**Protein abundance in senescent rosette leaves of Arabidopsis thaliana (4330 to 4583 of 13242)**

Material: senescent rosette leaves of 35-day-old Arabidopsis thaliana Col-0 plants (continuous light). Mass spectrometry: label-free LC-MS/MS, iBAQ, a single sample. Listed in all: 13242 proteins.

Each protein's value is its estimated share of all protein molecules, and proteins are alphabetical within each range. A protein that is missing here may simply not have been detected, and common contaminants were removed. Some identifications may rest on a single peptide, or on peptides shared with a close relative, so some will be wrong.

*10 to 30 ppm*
3MMP (Metalloendoproteinase 3-MMP)
AATP2 (ADP,ATP carrier protein 2, chloroplastic)
ABCB21 (ABC transporter B family member 21)
ABCB27 (ABC transporter B family member 27)
ACA7 (Putative calcium-transporting ATPase 7, plasma membrane-type)
ACCT1 (Acetyl-CoA acetyltransferase 1)
AGD7 (ADP-ribosylation factor GTPase-activating protein AGD7)
AGO2 (Protein argonaute 2)
AHL15 (AT-hook motif nuclear-localized protein 15)
AL1 (PHD finger protein ALFIN-LIKE 1)
AMY2 (Probable alpha-amylase 2)
At1g02020 (Nitroreductase family protein)
At1g04780 ((thale cress) hypothetical protein)
At1g07450 (Tropinone reductase homolog At1g07450)
At1g07830 (Large ribosomal subunit protein uL29m)
At1g08940 (Phosphoglycerate mutase-like protein AT74H)
At1g09390 (GDSL esterase/lipase At1g09390)
At1g16790 (At1g16790)
At1g18060 (Uncharacterized protein)
At1g19880 (Regulator of chromosome condensation (RCC1) family protein)
At1g22430 (Alcohol dehydrogenase-like 1)
At1g22750 (Transmembrane protein)
At1g23180 (ARM repeat superfamily protein)
At1g25375 (Metallo-hydrolase/oxidoreductase superfamily protein)
At1g26320 (Zinc-binding dehydrogenase family protein)
At1g26520 (CobW C-terminal domain-containing protein)
AT1G34220
At1g34420 (Protein kinase domain-containing protein)
At1g48090 (Calcium-dependent lipid-binding family protein)
At1g60990 (Putative transferase At1g60990, chloroplastic)
At1g64650 (Molybdate-anion transporter)
At1g66520 (Methionyl-tRNA formyltransferase, mitochondrial)
At1g66530 (Arginine--tRNA ligase, cytoplasmic)
AT1G67580
At1g71170 (Probable 3-hydroxyisobutyrate dehydrogenase-like 2, mitochondrial)
At1g75980 (Single hybrid motif superfamily protein)
At1g78200 (Probable protein phosphatase 2C 17)
At1g79390 ((thale cress) hypothetical protein)
At1g80180 (MAPK kinase substrate protein At1g80180)
AT2G04280
At2g14835 (Expressed protein)
At2g18330 (AAA-type ATPase family protein)
At2g21190 (ER lumen protein retaining receptor family protein)
At2g32600 (At2g32600/T26B15.16)
At2g33585 (Subtilisin-like protease)
At2g33840 (Tyrosine--tRNA ligase 1, cytoplasmic)
At2g34200 (Uncharacterized protein At2g34200)
At2g35900 (Mal d 1-associated protein)
At2g36360 (AT2G36360 protein)
At2g37470 (Histone H2B.4)
AT2G39210
At2g44510 (Protein BCCIP homolog)
At3g01060 (Lysine-tRNA ligase)
At3g02500 (Mental retardation GTPase activating protein)
At3g05180 (GDSL esterase/lipase At3g05180)
AT3G05990
At3g07690 (Glycerol-3-phosphate dehydrogenase [NAD(+)] At3g07690, cytosolic)
At3g09350 (Fes1A)
At3g12010 (C18orf8)
At3g15110 (At3g15110)
At3g15180 (ARM repeat superfamily protein)
At3g17365 (S-adenosyl-L-methionine-dependent methyltransferases superfamily protein)
At3g19508 (LYR motif-containing protein At3g19508)
At3g19550 (Glutamate racemase)
At3g25150 (AT3g25150/MJL12_9)
At3g28700 (Protein arginine methyltransferase NDUFAF7)
At3g29185 (Uncharacterized protein At3g29185)
At3g45310 (Thiol protease aleurain-like)
At3g47000 (Glycosyl hydrolase family protein)
At3g50270 (HXXXD-type acyl-transferase family protein)
At3g52155 (Uncharacterized protein At3g52155, chloroplastic)
At3g52920 (Uncharacterized protein At3g52920)
At3g62010 (Metal ion-binding protein)
At4g00750 (Probable methyltransferase PMT15)
At4g01883 (Coenzyme Q-binding protein COQ10 START domain-containing protein)
At4g04320 (Malonyl-CoA decarboxylase family protein)
At4g05090 (Putative 3'(2'),5'-bisphosphate nucleotidase, mitochondrial)
At4g08310 (AT4G08310 protein)
At4g08320 (TPR8)
At4g12070 (Uncharacterized protein At4g12070/F16J13_140)
At4g12230 (Maspardin)
AT4G14000
AT4G15020
At4g23760 (CHCH domain-containing protein)
At4g25300 (SRG1-like protein)
At4g26965 (NADH dehydrogenase [ubiquinone] 1 alpha subcomplex subunit 12)
At4g27120 (DDRGK domain-containing protein 1)
At4g28025 (Uncharacterized protein At4g28025)
At4g31080 (Lunapark zinc ribbon domain-containing protein)
At4g32680 (Transmembrane protein)
At4g32960 (BRISC and BRCA1-A complex member 1)
At5g01260 (Carbohydrate-binding-like fold)
At5g03900 (Uncharacterized protein At5g03900, chloroplastic)
At5g14540 (AT5G14540 protein)
At5g17190 (Endoplasmic reticulum transmembrane protein)
At5g18210 ((thale cress) hypothetical protein)
At5g20970 (HSP20-like chaperones superfamily protein)
At5g24940 (Probable protein phosphatase 2C 71)
At5g38360 (Uncharacterized protein At5g38360)
At5g38840 (FHA domain-containing protein)
At5g38990 (Probable receptor-like protein kinase At5g38990)
At5g44410 (Berberine bridge enzyme-like 27)
At5g48380 (Probably inactive leucine-rich repeat receptor-like protein kinase At5g48380)
At5g52580 (TBC1 domain family member 15)
At5g53420 (CCT domain-containing protein)
AT5G54940
AT5G56020
AT5G58740
At5g61910 (DCD (Development and Cell Death) domain protein)
AT5G62720
ATG16 (Autophagy-related protein 16)
BAM6 (Beta-amylase 6)
BCDH BETA1 (2-oxoisovalerate dehydrogenase subunit beta 1, mitochondrial)
BETAC-AD (Beta-adaptin-like protein C)
BGLU25 (Probable inactive beta-glucosidase 25)
BSK8 (Serine/threonine-protein kinase BSK8)
CBL3 (Calcineurin B-like protein 3)
CCR4-3 (Carbon catabolite repressor protein 4 homolog 3)
CHLG (Chlorophyll synthase, chloroplastic)
CLC-G (Putative chloride channel-like protein CLC-g)
CML50 (Probable calcium-binding protein CML50)
COAE (Dephospho-CoA kinase)
COG7 (Conserved oligomeric Golgi complex subunit 7)
COX11 (Cytochrome c oxidase assembly protein COX11, mitochondrial)
CPP1 (Protein CHAPERONE-LIKE PROTEIN OF POR1, chloroplastic)
CRD1 (Magnesium-protoporphyrin IX monomethyl ester [oxidative] cyclase, chloroplastic)
CRY1 (Cryptochrome-1)
CSN7 (COP9 signalosome complex subunit 7)
CUL4 (Cullin-4)
CYP71B2 (Cytochrome P450 71B2)
CYP81D8
ECT4 (YTH domain-containing protein ECT4)
EIF4G (Eukaryotic translation initiation factor 4G)
ELM1 (Mitochondrial fission protein ELM1)
EMB260
FAB2 (Stearoyl-[acyl-carrier-protein] 9-desaturase 7, chloroplastic)
FIM5 (Fimbrin-5)
FLN2 (Fructokinase-like 2, chloroplastic)
FMOGS-OX1 (Flavin-containing monooxygenase FMO GS-OX1)
GC6 (Golgin candidate 6)
GET1 (Protein GET1)
GH3.15 (Indole-3-acetic acid-amido synthetase GH3.15)
GID8 (Protein GID8 homolog)
GLY1 (Glycerol-3-phosphate dehydrogenase [NAD(+)] 2, chloroplastic)
GPC1 (Glycerophosphocholine acyltransferase 1)
GPX3 (Probable glutathione peroxidase 3, mitochondrial)
GSNAP (Gamma-soluble NSF attachment protein)
GSTF4 (Glutathione S-transferase F4)
GSTU8 (Glutathione S-transferase U8)
GTE4 (Transcription factor GTE4)
HO3 (Heme oxygenase 3, chloroplastic)
IBR5 (Protein-tyrosine-phosphatase IBR5)
IQD2 (Protein IQ-DOMAIN 2)
JMT (Jasmonate O-methyltransferase)
JOX1 (Jasmonate-induced oxygenase 1)
KAKU4 (Protein KAKU4)
KINB1 (SNF1-related protein kinase regulatory subunit beta-1)
KPHMT1 (3-methyl-2-oxobutanoate hydroxymethyltransferase 1, mitochondrial)
KPHMT2 (3-methyl-2-oxobutanoate hydroxymethyltransferase 2, mitochondrial)
KUA1 (Transcription factor KUA1)
LCMT1 (Leucine carboxyl methyltransferase 1 homolog)
LIP5 (Protein HOMOLOG OF MAMMALIAN LYST-INTERACTING PROTEIN 5)
LPAT2 (1-acyl-sn-glycerol-3-phosphate acyltransferase 2)
LPEAT1 (Lysophospholipid acyltransferase LPEAT1)
LRR-RLK (Probable leucine-rich repeat receptor-like serine/threonine-protein kinase At3g14840)
LRR1 (Leucine-rich repeat protein 1)
MAF5 (Protein MADS AFFECTING FLOWERING 5)
MIND1 (Septum site-determining protein minD homolog, chloroplastic)
MitHPPK/DHPS (Folate synthesis bifunctional protein, mitochondrial)
ML2 (Protein MEI2-like 2)
MOCS3 (Adenylyltransferase and sulfurtransferase MOCS3)
MORF5 (Multiple organellar RNA editing factor 5, chloroplastic/mitochondrial)
MSR2 (Protein MANNAN SYNTHESIS-RELATED 2)
MSRB7 (Peptide methionine sulfoxide reductase B7)
NDR1 (Protein NDR1)
NHD1 (Sodium/proton antiporter 1)
NPF2.10 (Protein NRT1/ PTR FAMILY 2.10)
NPF5.1 (Protein NRT1/ PTR FAMILY 5.1)
NRAMP4 (Metal transporter Nramp4)
NRP2 (NAP1-related protein 2)
NSN1 (Guanine nucleotide-binding protein-like NSN1)
NUP1 (Nuclear pore complex protein NUP1)
NUP58 (Nuclear pore complex protein NUP58)
ORP3B (Oxysterol-binding protein-related protein 3B)
OSCA1.2 (Hyperosmolality-gated Ca2+ permeable channel 1.2)
OTU5 (OVARIAN TUMOR DOMAIN-containing deubiquitinating enzyme 5)
PAI2 (N-(5'-phosphoribosyl)anthranilate isomerase 2, chloroplastic)
PANK1 (Pantothenate kinase 1)
PDLP3 (Plasmodesmata-located protein 3)
PER16 (Peroxidase 16)
PER64 (Peroxidase 64)
PEX5 (Peroxisome biogenesis protein 5)
PFD4 (Prefoldin subunit 4)
PGM48 (Plastoglobule-localized metallopeptidase 48, chloroplastic)
PMD1 (Peroxisomal and mitochondrial division factor 1)
POX2 (Proline dehydrogenase 2, mitochondrial)
PP2AB2 (Serine/threonine protein phosphatase 2A 55 kDa regulatory subunit B beta isoform)
PRXIIC (Peroxiredoxin-2C)
PSAT2 (Phosphoserine aminotransferase 2, chloroplastic)
PUB4 (U-box domain-containing protein 4)
PVA21 (Vesicle-associated protein 2-1)
PXN (Peroxisomal nicotinamide adenine dinucleotide carrier)
QCT (Glutaminyl-peptide cyclotransferase)
RABD2A (Ras-related protein RABD2a)
RAD23A (Probable ubiquitin receptor RAD23a)
RALFL34 (Protein RALF-like 34)
RAPTOR1 (Regulatory-associated protein of TOR 1)
RBP47B (Polyadenylate-binding protein RBP47B)
RDM16 (Protein RDM16)
RFS2 (Probable galactinol--sucrose galactosyltransferase 2)
RGLG1 (E3 ubiquitin-protein ligase RGLG1)
RGLG5 (E3 ubiquitin-protein ligase RGLG5)
RH20 (DEAD-box ATP-dependent RNA helicase 20)
RPN1B (26S proteasome non-ATPase regulatory subunit 2 homolog B)
RPP13L4 (Disease resistance RPP13-like protein 4)
RPP1C (Large ribosomal subunit protein P1y)
RUS2 (Protein root UVB sensitive 2, chloroplastic)
S-ACP-DES1 (Stearoyl-[acyl-carrier-protein] 9-desaturase 1, chloroplastic)
S-ACP-DES5 (Stearoyl-[acyl-carrier-protein] 9-desaturase 5, chloroplastic)
SAL3 (Probable 3'(2'),5'-bisphosphate nucleotidase 3)
SBH1 (Sphinganine C4-monooxygenase 1)
SCL5 (Scarecrow-like protein 5)
SCY1 (Preprotein translocase subunit SCY1, chloroplastic)
SCY2 (Preprotein translocase subunit SCY2, chloroplastic)
SEC23D (Protein transport protein SEC23 D)
SEC3A (Exocyst complex component SEC3A)
SEH1 (Protein SEH1)
SF1 (Splicing factor-like protein 1)
SGR1 (Magnesium dechelatase SGR1, chloroplastic)
SKIP (SNW/SKI-interacting protein)
SKL1 (Probable inactive shikimate kinase like 1, chloroplastic)
SLP2 (Shewanella-like protein phosphatase 2)
SMC1 (Structural maintenance of chromosomes protein 1)
SS2 (Starch synthase 2, chloroplastic/amyloplastic)
SWO1 (Protein SWOLLEN 1)
SYNC2 (Asparagine--tRNA ligase, cytoplasmic 2)
TAT3 (Probable aminotransferase TAT3)
TCP22 (Transcription factor TCP22)
TFIIS (Transcription elongation factor TFIIS)
TPS8 (Probable alpha,alpha-trehalose-phosphate synthase [UDP-forming] 8)
TT8 (Transcription factor TT8)
TYRAAT2 (Arogenate dehydrogenase 2, chloroplastic)
UBA2 (Ubiquitin-activating enzyme E1 2)
UBP1A (Oligouridylate-binding protein 1A)
UBP3 (Ubiquitin carboxyl-terminal hydrolase 3)
UGT85A1 (UDP-glycosyltransferase 85A1)
UGT89B1 (Flavonol 3-O-glucosyltransferase UGT89B1)
VHA-a1 (V-type proton ATPase subunit a1)
VPS35C (Vacuolar protein sorting-associated protein 35C)
VPS45 (Vacuolar protein sorting-associated protein 45 homolog)
VSR6 (Vacuolar-sorting receptor 6)
XCP2 (Cysteine protease XCP2)
XTH31 (Xyloglucan endotransglucosylase/hydrolase protein 31)
XTH32 (Probable xyloglucan endotransglucosylase/hydrolase protein 32)